Title: Daidzein 7-O-glucuronide

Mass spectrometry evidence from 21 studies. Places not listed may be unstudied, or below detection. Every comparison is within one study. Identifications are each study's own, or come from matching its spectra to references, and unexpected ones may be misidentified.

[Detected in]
blood serum (Mus musculus) — 7 studies
urine (Homo sapiens) — 3 studies
feces (Mus musculus) — 2 studies
blood serum (Rattus norvegicus) — 2 studies
intestinal contents (Mus musculus) — 1 study
blood plasma (Mus musculus) — 1 study
fetal serum (Mus musculus) — 1 study
liver (Mus musculus) — 1 study
blood serum (Ovis aries) — 1 study
urine (Rattus norvegicus) — 1 study
blood serum (Sus scrofa) — 1 study

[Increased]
high-fat diet vs standard diet, wild type, in blood serum of adult male C57BL/6J mice: quantified only in WT high-fat diet (n=4)
high-fat diet vs standard diet, NQO1 transgenic, in blood serum of adult male C57BL/6J mice: quantified only in NQO1-Tg high-fat diet (n=5)

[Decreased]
intratracheal LPS (8 h) vs saline, in serum of male C57BL/6 mice: 20-fold (n=5)